# Chenodeoxycholic acid

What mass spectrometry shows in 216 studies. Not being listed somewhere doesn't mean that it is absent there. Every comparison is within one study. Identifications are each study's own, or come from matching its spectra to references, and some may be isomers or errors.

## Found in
* blood plasma (Homo sapiens): 32 studies
* feces (Homo sapiens): 25 studies
* feces (Mus musculus): 22 studies
* blood serum (Homo sapiens): 19 studies
* blood serum (Mus musculus): 19 studies
* liver (Mus musculus): 12 studies
* cecal contents (Mus musculus): 9 studies
* blood (Homo sapiens): 7 studies
* blood serum (Rattus norvegicus): 7 studies
* cecal contents (Gallus gallus): 5 studies
* blood plasma (Mus musculus): 5 studies
* colon contents (Mus musculus): 4 studies
* blood serum (Sus scrofa): 4 studies
* red blood cells (Homo sapiens): 3 studies
* blood serum (Ovis aries): 3 studies
* jejunal contents (Sus scrofa): 3 studies
* blood plasma (Sus scrofa): 3 studies
* blood plasma (Bos taurus): 2 studies
* blood serum (Bos taurus): 2 studies
* blood serum (Capra hircus): 2 studies
* blood serum (Gallus gallus): 2 studies
* intestinal contents (Mus musculus): 2 studies
* feces (Rattus norvegicus): 2 studies
* blood plasma (Rattus norvegicus): 2 studies
* feces (Sus scrofa): 2 studies
* feces (Andrias davidianus): 1 study
* liver (Bos grunniens): 1 study
* rumen fluid (Bos taurus): 1 study
* blood plasma (Capra hircus): 1 study
* rectal contents (Capra hircus): 1 study
* hindgut (Cyprinus carpio): 1 study
* hindgut (Cyprinus carpio with Aeromonas hydrophila): 1 study
* blood serum (Felis catus): 1 study
* ileal contents (Gallus gallus): 1 study
* liver (Gallus gallus): 1 study
* subcutaneous adipose tissue (Gallus gallus domesticus): 1 study
* colorectal tumor (Homo sapiens): 1 study
* dried blood spot (Homo sapiens): 1 study
* skin (Homo sapiens): 1 study
* meconium (Homo sapiens): 1 study
* blood plasma (Homo sapiens with Trypanosoma brucei): 1 study
* colorectum (Homo sapiens): 1 study
* follicular fluid (Homo sapiens): 1 study
* urine (Homo sapiens): 1 study
* pancreas (Homo sapiens): 1 study
* duodenal contents (Mus musculus): 1 study
* jejunal contents (Mus musculus): 1 study
* ileal contents (Mus musculus): 1 study
* blood (Mus musculus): 1 study
* hepatocellular carcinoma (Mus musculus): 1 study
* skin (Mus musculus): 1 study
* gastrocnemius muscle (Mus musculus): 1 study
* colon (Mus musculus): 1 study
* intestinal contents (Mus musculus with Escherichia coli): 1 study
* blood serum (Mus musculus with Babesia microti): 1 study
* blood plasma (Oryctolagus cuniculus): 1 study
* blood plasma (Ovis aries): 1 study
* feces (Ovis aries): 1 study
* cecal content (Rattus norvegicus): 1 study
* liver (Rattus norvegicus): 1 study
* intestinal contents (Siniperca chuatsi): 1 study
* jejunal contents (Sus scrofa with Limosilactobacillus reuteri): 1 study
* cervix (Sus scrofa): 1 study
* colon contents (Sus scrofa): 1 study
* jejunal contents (Sus scrofa with Limosilactobacillus vaginalis): 1 study
* heart (Sus scrofa): 1 study
* liver (Sus scrofa): 1 study

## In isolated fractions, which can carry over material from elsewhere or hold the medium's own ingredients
* red blood cells, erythrocytes (Homo sapiens): 1 study

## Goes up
* blood plasma of multiparous Holstein dairy cows | day of calving vs 21 days prepartum | 1.7x (n=22)
* blood serum of male C57BL/6 mice | high-fat diet (NAFLD) vs standard chow, 12 weeks | 3x (n=9)
* blood serum of 13-day-old neonatal mice | B. infantis YLGB-1496 low dose vs saline, both with experimental NEC | 1.7x (n=4)
* blood serum of 87-week-old female C57BL/6J mice | calorie restriction (fasted overnight) vs ad libitum feeding (not fasted) | 2.2x (n=8)
* blood serum of 87-week-old female C57BL/6J mice | calorie restriction in two meals (fasted overnight) vs ad libitum feeding (not fasted) | 1.6x (n=8)
* cecal contents of male ICR mice | high-fat diet vs normal chow | 5.5x (n=6)
* caecal content of male C57BL/6J mice | high-fat diet vs normal diet, 12 h | 3.9x (n=5)
* caecal content of male C57BL/6J mice | high-fat diet vs normal diet, 3 days | 4.1x (n=4)
* caecal content of male C57BL/6J mice | high-fat diet vs normal diet, 6 days | 3x (n=5)
* caecal content of male C57BL/6J mice | high-fat diet vs normal diet, 56 days | 3.5x (n=7)
* cultures of Lactobacillus reuteri GZ-1 in MRS medium | taurocholic acid (100 µM, 72 h) vs no bile acid | 5.5x (n=6)
* cultures of Lactobacillus reuteri GZ-1 in MRS medium | taurochenodeoxycholic acid (100 µM, 72 h) vs no bile acid | 1600x (n=6)
* feces of human infants at risk of allergy | 6 months vs baseline (under 16 weeks), vaginally delivered non-allergic infants | 2.3x (n=39)
* feces of mice | NAFLD-inducing high-fat diet vs normal diet | 8.3x (n=6)
* human feces | inflammatory bowel disease vs healthy controls | 2.4x (n=43)
* jejunal contents of neonatal piglets | oral L. vaginalis strain 244 vs PEDV infection alone | 3.3x (n=3)

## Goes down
* whole blood of healthy young human volunteers | 34 h vs 10 h fasting | 9.7x (n=4)
* whole blood of healthy young human volunteers | 58 h vs 10 h fasting | 23x (n=4)
* blood plasma of healthy young human volunteers | 58 h vs 10 h fasting | 22x (n=4)
* blood serum of adult male C57BL/6J mice | high-fat diet vs standard diet, wild type | 3.7x (n=4)
* blood serum of adult male C57BL/6J mice | high-fat diet vs standard diet, NQO1 transgenic | 3.5x (n=5)
* blood serum of 7-week-old female C57BL/6 mice | Charles River (hyperparasitemia-susceptible) vs Jackson (resistant) vendor mice | 1.8x (n=6)
* blood serum of 7-week-old female C57BL/6 mice | Envigo (hyperparasitemia-susceptible) vs Jackson (resistant) vendor mice | 3.8x (n=6)
* blood serum of female C57BL/6 mice | broad-spectrum antibiotics vs untreated, both uninfected | quantified only in uninfected control (n=6)
* blood serum of adults | end-stage renal disease vs healthy | 2.9x (n=68)
* blood serum of adult women | breast cancer vs healthy controls | 1.9x (n=27)
* cecal contents of female C57BL/6N mice | DSS-induced colitis vs normal control | 2.1x (n=6)
* cecal contents of male C57BL/6J mice | prior calorie restriction vs prior chow diet, both followed by 4 weeks of high-fat diet | 2.4x (n=8)
* feces of mice | non-absorbable antibiotics vs saline, both after total lung irradiation | 7.2x (n=6)
* feces of human infants | cholestatic jaundice vs healthy | 6.8x (n=16)
* feces of human infants | cholestatic jaundice vs impaired hepatic function | 9.6x (n=25)
* stool from human adults | constipation-predominant IBS vs healthy control, baseline stool | 2.8x (n=22)
* rectal feces of Hu sheep lambs | after weaning vs before weaning | 1.6x (n=22)
* feces of male BALB/c mice | 3% DSS colitis (7 days) vs untreated control | 4.2x (n=8)
* red blood cells separated from blood of healthy young human volunteers | 58 h vs 10 h fasting | 29x (n=4)
* rumen fluid of Holstein heifers | summer heat stress vs normal period, heifers | 1.9x (n=6)

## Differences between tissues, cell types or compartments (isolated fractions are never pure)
* Homo sapiens | red blood cells vs plasma | 1.9x lower (n=3)